Cer 35:1;O2

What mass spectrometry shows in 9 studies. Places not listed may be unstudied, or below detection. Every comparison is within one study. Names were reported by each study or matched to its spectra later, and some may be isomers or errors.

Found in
* blood plasma (Homo sapiens); 3 studies
* whole organism (Caenorhabditis elegans); 1 study
* esophageal squamous cell carcinoma cells (Homo sapiens); 1 study
* blood plasma (Mus musculus); 1 study
* liver (Mus musculus); 1 study
* embryonic stem cells (Mus musculus); 1 study
* heart (Sus scrofa); 1 study

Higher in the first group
* human EDTA blood plasma from adults in HLA-identical sibling stem cell transplant pairs; transplant recipients at acute GVHD onset vs healthy sibling donors: 1.8x (n=26)